## Anionic metabolites in faeces of untreated C57BL/6 mice

Fresh faeces from young adult male C57BL/6 mice bought from three commercial breeders were extracted in buffered saline. Small charged metabolites were measured by capillary electrophoresis with time-of-flight mass spectrometry in negative-ion mode, which detects organic acids, sugar phosphates and nucleotides. These mice served as the untreated reference in a study of how antibiotics reshape the gut microbiota and its metabolites.

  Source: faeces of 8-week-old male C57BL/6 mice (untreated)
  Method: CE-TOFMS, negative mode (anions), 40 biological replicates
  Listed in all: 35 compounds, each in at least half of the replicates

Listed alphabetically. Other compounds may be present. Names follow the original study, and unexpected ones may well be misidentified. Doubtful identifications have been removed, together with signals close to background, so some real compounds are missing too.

2-Hydroxyglutaric acid: seen in 35 of 40; 2-Oxoglutaric acid: seen in 32 of 40; 3-Hydroxybutyric acid: seen in 21 of 40; 4-Pyridoxic acid: seen in 39 of 40; 5-Hydroxyindoleacetic acid; Azelaic acid: seen in 37 of 40; Caproic acid: seen in 29 of 40; Cholic acid; Citric acid: seen in 29 of 40; CMP: seen in 22 of 40; Desaminotyrosine; Dodecanedioic acid: seen in 39 of 40; Fructose 6-phosphate: seen in 20 of 40; Glucose 1-phosphate: seen in 35 of 40; Glucose 6-phosphate: seen in 34 of 40; Glucuronic acid: seen in 33 of 40; Glyceric acid; Glycerol 3-phosphate: seen in 24 of 40.
Hydrocinnamic acid: seen in 39 of 40; Isobutyric acid; Isovaleric acid; Ketoleucine: seen in 35 of 40; Kynurenic acid: seen in 35 of 40; Lactic acid: seen in 39 of 40; N-Acetylglucosamine 1-phosphate: seen in 34 of 40; N-Acetylglutamic acid: seen in 37 of 40; N-Acetylneuraminic acid; Pantothenic acid: seen in 29 of 40; Propionic acid; Pyroglutamic acid: seen in 27 of 40; Ribulose 5-phosphate; Sedoheptulose 7-phosphate: seen in 24 of 40; Succinic acid: seen in 25 of 40; Uric acid: seen in 31 of 40; Xanthine: seen in 38 of 40.

Many of the anions detected are typical products of gut bacterial fermentation. They include the short- and branched-chain fatty acids propionic, isobutyric, isovaleric and caproic acid, and the aromatic acids desaminotyrosine and hydrocinnamic acid. Unconjugated cholic acid is also present; it forms when bacteria remove taurine or glycine from host bile acids.